Positive-mode untargeted metabolite profile of serum from healthy male C57BL/6 mice

This profile covers serum from healthy male C57BL/6 mice used as the reference group in a mouse study of dextran sulfate sodium–induced colitis treated with a microbiota-regulating nanomedicine. The serum was extracted with cold methanol and analysed by reverse-phase liquid chromatography with high-resolution mass spectrometry in positive ion mode. This mode captures lipids with a choline head group, amino acids and acylcarnitines well.

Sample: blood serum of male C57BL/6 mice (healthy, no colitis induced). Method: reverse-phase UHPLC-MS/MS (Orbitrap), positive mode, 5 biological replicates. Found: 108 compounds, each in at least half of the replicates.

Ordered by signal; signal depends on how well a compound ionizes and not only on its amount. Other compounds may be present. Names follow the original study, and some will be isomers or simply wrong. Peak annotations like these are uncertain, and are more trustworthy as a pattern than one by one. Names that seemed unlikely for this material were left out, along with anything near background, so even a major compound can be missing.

• LPC 16:0
• LPC 18:2
• LPC 18:0
• LPC 18:1
• Leucine
• Phenylalanine
• LPC 20:4
• Tryptophan
• Choline
• LPC 22:6
• PC 16:0_18:1
• PC 18:0_20:4
• LPC 17:0
• Valine
• Creatine
• MG 16:0
• CAR 2:0
• Glycerophosphocholine
• Proline
• Carnitine
• LPC 20:3
• LPE 20:4
• LPE 18:2
• CAR 16:0
• Methionine
• CAR 18:1
• CAR 4:0
• LPC P-16:0
• Glutamine
• Arginine
• LPC 14:0
• Tyrosine
• Lysine
• Pipecolic acid
• LPE 16:0
• CAR 18:2
• LPC 15:0
• gamma-Glu-Leu
• Kynurenine
• LPC 22:5
• Methionine sulfoxide
• Hexadecanedioic acid
• Glutamic acid
• Indole-3-propionic acid
• LPC O-16:0
• CAR 18:0
• CAR 14:0
• LPC 20:5
• CAR 5:0
• gamma-Glu-Phe
• Citrulline
• SM 34:2;O2
• Spermidine
• CAR 16:1
• Oleamide
• CAR 14:1
• Sphinganine
• MG 18:0
• Thymidine
• gamma-Glu-Tyr
• 3-Hydroxy-3-methylglutaric acid
• DG 16:0_18:2
• CAR 6:0
• MG 18:1
• Dimethylglycine
• PC 18:1_22:6
• PC 18:0_20:5
• CAR 12:0
• CAR 14:2
• ADMA
• 3-Oxocholic acid
• beta-Hyodeoxycholic acid
• N6-Methyllysine
• CAR 10:1
• N-Acetylornithine
• Hyocholic acid
• CAR 10:0
• Cytidine
• Xanthine
• Pro-Hyp
• CAR 4:0;OH
• N-Acetyltryptophan
• CAR 12:1
• Glycerophosphoethanolamine
• 1-Methylinosine
• CAR 8:0
• Histidine
• Hypoxanthine
• Thiamine
• 3-Hydroxyisovalerylcarnitine
• Ala-Glu
• Phe-Pro
• SM 16:1;O2/16:0
• 1-Methylguanosine
• Spermine
• Ile-Pro
• CAR 3:0
• Phenylacetylglutamine
• 1-Methyladenosine
• Biliverdin
• Ser-Phe
• 5'-Methylthioadenosine
• Ile-Gln
• Nicotinuric acid
• gamma-Glu-Glu
• Riboflavin
• Ala-Gln
• Asp-Val

Lysophosphatidylcholines with 16:0, 18:2, 18:0 and 18:1 chains dominate the top of the list. Below them come essential amino acids such as leucine, phenylalanine, tryptophan and valine. A graded series of acylcarnitines, from acetylcarnitine to long-chain species, is also detected, consistent with circulating intermediates of fatty acid oxidation.